**Hexanoyltaurine**

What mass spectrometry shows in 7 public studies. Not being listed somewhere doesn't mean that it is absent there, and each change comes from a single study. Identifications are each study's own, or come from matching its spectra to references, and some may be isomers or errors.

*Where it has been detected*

  blood serum (Mus musculus): 3 studies
  urine (Homo sapiens): 2 studies
  blood plasma (Mus musculus): 1 study
  fetal serum (Mus musculus): 1 study
  liver (Mus musculus): 1 study

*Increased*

  postnatal day 56 vs postnatal day 21, vehicle-treated, in liver of C57BL/6 mice: 2.4-fold (n=6)